== Polar cationic plasma metabolites on day 21 versus day 10 of experimental autoimmune myocarditis in vehicle-treated mice ==

Male BALB/c mice were immunized twice with a cardiac myosin heavy chain peptide in complete Freund's adjuvant to induce autoimmune myocarditis. They received water by oral gavage as a vehicle. Independent groups of mice were bled on day 10 and on day 21, a stage when cardiac inflammation is established.

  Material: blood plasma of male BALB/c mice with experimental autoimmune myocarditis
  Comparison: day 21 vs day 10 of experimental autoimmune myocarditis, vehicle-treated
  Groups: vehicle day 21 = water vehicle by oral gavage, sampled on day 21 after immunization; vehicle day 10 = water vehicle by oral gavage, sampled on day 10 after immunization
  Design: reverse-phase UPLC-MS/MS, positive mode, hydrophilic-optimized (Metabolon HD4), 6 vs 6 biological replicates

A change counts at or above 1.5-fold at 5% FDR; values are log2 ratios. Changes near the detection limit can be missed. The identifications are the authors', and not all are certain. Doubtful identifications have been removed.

Of 214 compounds compared, 6 were higher and 11 lower in “vehicle day 21” than in “vehicle day 10”.

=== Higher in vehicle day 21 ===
  2-Pyrrolidinone	+2.7, q=0.0001
  1-(3-Aminopropyl)-2-pyrrolidone	+2.0, q=0.002
  Nicotinamide N-oxide	+1.6, q=0.002
  Cystathionine	+0.8, q=0.006
  Carnosine	+0.8, q=0.03
  trans-4-Hydroxyproline	+0.6, q=0.002

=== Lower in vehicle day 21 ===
  1-Methylnicotinamide	-1.6, q=0.008
  Pro-Pro	-1.2, q=0.004
  Cysteinylglycine disulfide (tentative)	-1.2, q=0.003
  Ile-Pro	-1.1, q=0.002
  4-Guanidinobutanoic acid	-1.1, q=0.04
  Gly-Val	-0.9, q=0.002
  Adenine	-0.9, q=0.004
  Oxindole	-0.8, q=0.01
  Phosphocholine	-0.7, q=0.04
  Quinolinic acid	-0.7, q=0.04
  1-Methyl-4-imidazoleacetic acid	-0.7, q=0.01

The largest rises are in 2-pyrrolidinone and 1-(3-aminopropyl)-2-pyrrolidone, which can both derive from polyamine catabolism, together with nicotinamide N-oxide. 1-Methylnicotinamide and the proline-containing dipeptides Pro-Pro and Ile-Pro are lower on day 21. Because each time point comes from different mice, these are differences between groups, not changes within individual animals.